## Heart metabolite levels across wild-type, ErbB2 knock-in, ERRα knockout and combined mutant mice

Whole hearts from 15-week-old male FVB mice of four genotypes were profiled by untargeted UPLC-MS/MS. The genotypes were wild type, an ErbB2 cDNA knock-in that lowers ErbB2 activity, a knockout of the nuclear receptor ERRα (Esrra), and a cross carrying both. ERRα drives genes for mitochondrial oxidative metabolism, and ErbB2 signalling supports the survival and structure of heart muscle cells, so both matter for cardiotoxicity from cancer drugs that target them.

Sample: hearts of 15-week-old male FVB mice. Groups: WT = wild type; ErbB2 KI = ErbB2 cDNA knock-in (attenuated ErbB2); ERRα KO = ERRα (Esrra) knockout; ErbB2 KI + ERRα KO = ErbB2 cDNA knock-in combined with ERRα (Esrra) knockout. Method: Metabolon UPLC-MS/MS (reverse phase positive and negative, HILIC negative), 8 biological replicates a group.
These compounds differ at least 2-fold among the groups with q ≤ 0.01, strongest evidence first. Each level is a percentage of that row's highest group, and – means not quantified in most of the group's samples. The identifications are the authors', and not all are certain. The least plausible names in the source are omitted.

Pyruvic acid: WT = 63, ErbB2 KI = 100, ERRα KO = 16, ErbB2 KI + ERRα KO = 11; Adenosine 2'-phosphate: WT = 100, ErbB2 KI = 83, ERRα KO = 31, ErbB2 KI + ERRα KO = 18; PC 18:2_20:4 (tentative): WT = 100, ErbB2 KI = 98, ERRα KO = 29, ErbB2 KI + ERRα KO = 34; ADP-ribose: WT = 7, ErbB2 KI = 10, ERRα KO = 39, ErbB2 KI + ERRα KO = 100; AICAR: WT = 15, ErbB2 KI = 20, ERRα KO = 64, ErbB2 KI + ERRα KO = 100; 3-(3-Hydroxyphenyl)propionic acid sulfate: WT = 9, ErbB2 KI = 11, ERRα KO = 100, ErbB2 KI + ERRα KO = 10; myo-Inositol: WT = 46, ErbB2 KI = 41, ERRα KO = 100, ErbB2 KI + ERRα KO = 92; Hippuric acid: WT = 90, ErbB2 KI = 93, ERRα KO = 10, ErbB2 KI + ERRα KO = 100; SM 18:1;O2/18:1 or SM 18:2;O2/18:0: WT = 41, ErbB2 KI = 39, ERRα KO = 100, ErbB2 KI + ERRα KO = 73; Benzoylcarnitine (tentative): WT = 97, ErbB2 KI = 100, ERRα KO = 14, ErbB2 KI + ERRα KO = 41; PC P-16:0/18:2 (tentative): WT = 91, ErbB2 KI = 100, ERRα KO = 39, ErbB2 KI + ERRα KO = 44; Adenosine 3',5'-diphosphate: WT = 100, ErbB2 KI = 98, ERRα KO = 49, ErbB2 KI + ERRα KO = 39; LPC 18:2: WT = 100, ErbB2 KI = 96, ERRα KO = 42, ErbB2 KI + ERRα KO = 35; Acetyl-CoA: WT = 22, ErbB2 KI = 51, ERRα KO = 51, ErbB2 KI + ERRα KO = 100; Hypotaurine: WT = 100, ErbB2 KI = 89, ERRα KO = 39, ErbB2 KI + ERRα KO = 39.
CAR 3:0;DC: WT = 79, ErbB2 KI = 100, ERRα KO = 48, ErbB2 KI + ERRα KO = 33; Glycerophosphoethanolamine: WT = 38, ErbB2 KI = 43, ERRα KO = 80, ErbB2 KI + ERRα KO = 100; LPE 18:2 (tentative): WT = 100, ErbB2 KI = 98, ERRα KO = 43, ErbB2 KI + ERRα KO = 39; Glycerophosphocholine: WT = 39, ErbB2 KI = 44, ERRα KO = 69, ErbB2 KI + ERRα KO = 100; Glycerol 3-phosphate: WT = 87, ErbB2 KI = 100, ERRα KO = 35, ErbB2 KI + ERRα KO = 44; Ala-Leu: WT = 17, ErbB2 KI = 63, ERRα KO = 32, ErbB2 KI + ERRα KO = 100; LPE P-18:1 (tentative): WT = 100, ErbB2 KI = 98, ERRα KO = 56, ErbB2 KI + ERRα KO = 45; Val-Leu: WT = 24, ErbB2 KI = 80, ERRα KO = 35, ErbB2 KI + ERRα KO = 100; Isobutyrylcarnitine: WT = 100, ErbB2 KI = 36, ERRα KO = 55, ErbB2 KI + ERRα KO = 16; Anserine: WT = 71, ErbB2 KI = 100, ERRα KO = 42, ErbB2 KI + ERRα KO = 46; MG 22:6 (tentative): WT = 26, ErbB2 KI = 51, ERRα KO = 65, ErbB2 KI + ERRα KO = 100; N-Acetylaspartic acid: WT = 29, ErbB2 KI = 100, ERRα KO = 23, ErbB2 KI + ERRα KO = 17; LPC 20:4 (tentative): WT = 100, ErbB2 KI = 75, ERRα KO = 40, ErbB2 KI + ERRα KO = 42; 3'-Dephospho-acetyl-CoA: WT = 33, ErbB2 KI = 70, ERRα KO = 50, ErbB2 KI + ERRα KO = 100; Leu-Gly: WT = 33, ErbB2 KI = 84, ERRα KO = 45, ErbB2 KI + ERRα KO = 100.
N-Acetylaspartylglutamic acid: WT = 50, ErbB2 KI = 100, ERRα KO = 33, ErbB2 KI + ERRα KO = 51; FA 20:3: WT = 100, ErbB2 KI = 81, ERRα KO = 45, ErbB2 KI + ERRα KO = 64; Tricarballylic acid: WT = 78, ErbB2 KI = 100, ERRα KO = 47, ErbB2 KI + ERRα KO = 42; LPG 18:2 (tentative): WT = 100, ErbB2 KI = 84, ERRα KO = 47, ErbB2 KI + ERRα KO = 38; LPC 18:3 (tentative): WT = 81, ErbB2 KI = 100, ERRα KO = 51, ErbB2 KI + ERRα KO = 36; 9,10-DiHOME: WT = 100, ErbB2 KI = 88, ERRα KO = 53, ErbB2 KI + ERRα KO = 40; 5-HETE: WT = 98, ErbB2 KI = 100, ERRα KO = 46, ErbB2 KI + ERRα KO = 34; 5-Methyluridine: WT = 48, ErbB2 KI = 52, ERRα KO = 93, ErbB2 KI + ERRα KO = 100; CAR 8:0: WT = 100, ErbB2 KI = 71, ERRα KO = 64, ErbB2 KI + ERRα KO = 33; Cinnamoylglycine: WT = 78, ErbB2 KI = 100, ERRα KO = 19, ErbB2 KI + ERRα KO = 48; N-Glycolylneuraminic acid: WT = 44, ErbB2 KI = 65, ERRα KO = 64, ErbB2 KI + ERRα KO = 100; LPI 18:1 (tentative): WT = 100, ErbB2 KI = 71, ERRα KO = 32, ErbB2 KI + ERRα KO = 45; LPI 18:2 (tentative): WT = 100, ErbB2 KI = 81, ERRα KO = 35, ErbB2 KI + ERRα KO = 47; Acetylcholine: WT = 45, ErbB2 KI = 64, ERRα KO = 100, ErbB2 KI + ERRα KO = 100; 2-Methylcitric acid or Homocitric acid: WT = 48, ErbB2 KI = 62, ERRα KO = 100, ErbB2 KI + ERRα KO = 77.
N1-Methyl-2-pyridone-5-carboxamide: WT = 46, ErbB2 KI = 30, ERRα KO = 61, ErbB2 KI + ERRα KO = 100; EPA: WT = 72, ErbB2 KI = 100, ERRα KO = 43, ErbB2 KI + ERRα KO = 61; 12-HEPE: WT = 100, ErbB2 KI = 59, ERRα KO = 38, ErbB2 KI + ERRα KO = 33; 2-Phosphoglyceric acid: WT = 47, ErbB2 KI = 58, ERRα KO = 65, ErbB2 KI + ERRα KO = 100; 4-Hydroxybutyric acid: WT = 81, ErbB2 KI = 100, ERRα KO = 40, ErbB2 KI + ERRα KO = 58; 2-Hydroxyglutaric acid: WT = 41, ErbB2 KI = 64, ERRα KO = 75, ErbB2 KI + ERRα KO = 100; LPG 18:0: WT = 100, ErbB2 KI = 86, ERRα KO = 52, ErbB2 KI + ERRα KO = 45; CAR 18:1: WT = 100, ErbB2 KI = 62, ERRα KO = 57, ErbB2 KI + ERRα KO = 28; Glutathione: WT = 48, ErbB2 KI = 66, ERRα KO = 58, ErbB2 KI + ERRα KO = 100; Kynurenine: WT = 54, ErbB2 KI = 52, ERRα KO = 100, ErbB2 KI + ERRα KO = 41; DG 16:1_18:1 (tentative): WT = 94, ErbB2 KI = 100, ERRα KO = 66, ErbB2 KI + ERRα KO = 38; LPG 18:1 (tentative): WT = 100, ErbB2 KI = 68, ERRα KO = 56, ErbB2 KI + ERRα KO = 42; Phenylacetylglycine: WT = 100, ErbB2 KI = 89, ERRα KO = 31, ErbB2 KI + ERRα KO = 43; Phosphoenolpyruvic acid: WT = 45, ErbB2 KI = 59, ERRα KO = 62, ErbB2 KI + ERRα KO = 100; Leu-Gln (tentative): WT = 41, ErbB2 KI = 80, ERRα KO = 40, ErbB2 KI + ERRα KO = 100.
C-Glycosyltryptophan: WT = 48, ErbB2 KI = 74, ERRα KO = 79, ErbB2 KI + ERRα KO = 100; 4-Vinylphenol sulfate: WT = 31, ErbB2 KI = 70, ERRα KO = 100, ErbB2 KI + ERRα KO = 80; Leu-Ala: WT = 47, ErbB2 KI = 99, ERRα KO = 53, ErbB2 KI + ERRα KO = 100; CAR 18:2 (tentative): WT = 100, ErbB2 KI = 73, ERRα KO = 56, ErbB2 KI + ERRα KO = 33; Trimethylamine N-oxide: WT = 69, ErbB2 KI = 100, ERRα KO = 49, ErbB2 KI + ERRα KO = 41; 12-HETE: WT = 100, ErbB2 KI = 51, ERRα KO = 41, ErbB2 KI + ERRα KO = 33; Phe-Ala: WT = 45, ErbB2 KI = 87, ERRα KO = 65, ErbB2 KI + ERRα KO = 100; Benzoic acid: WT = 84, ErbB2 KI = 100, ERRα KO = 46, ErbB2 KI + ERRα KO = 37; Adenylosuccinic acid: WT = 47, ErbB2 KI = 100, ERRα KO = 51, ErbB2 KI + ERRα KO = 69; CAR 16:1 (tentative): WT = 100, ErbB2 KI = 89, ERRα KO = 72, ErbB2 KI + ERRα KO = 40; Spermine: WT = 100, ErbB2 KI = 84, ERRα KO = 45, ErbB2 KI + ERRα KO = 49; Carboxyethyl-GABA: WT = 46, ErbB2 KI = 67, ERRα KO = 59, ErbB2 KI + ERRα KO = 100; 1,5-Anhydroglucitol: WT = 49, ErbB2 KI = 95, ERRα KO = 100, ErbB2 KI + ERRα KO = 88; CAR 5:0: WT = 100, ErbB2 KI = 60, ERRα KO = 86, ErbB2 KI + ERRα KO = 46; gamma-Glu-Thr (tentative): WT = 46, ErbB2 KI = 47, ERRα KO = 62, ErbB2 KI + ERRα KO = 100.
Biopterin: WT = 50, ErbB2 KI = 80, ERRα KO = 93, ErbB2 KI + ERRα KO = 100.

Pyruvate and several lysophospholipids are highest in wild-type and ErbB2 knock-in hearts and lower in both ERRα-null groups. Long-chain acylcarnitines are highest in wild type and lowest in the double mutant. ADP-ribose and AICAR rise in the ERRα-null groups and are highest in the double mutant. Acetyl-CoA rises similarly in ErbB2 knock-in and ERRα knockout hearts and is highest in the double mutant. Some diet- or gut-microbe-derived compounds, such as hippuric acid and 3-(3-hydroxyphenyl)propionic acid sulfate, vary in ways that do not follow genotype and may reflect housing or microbiota.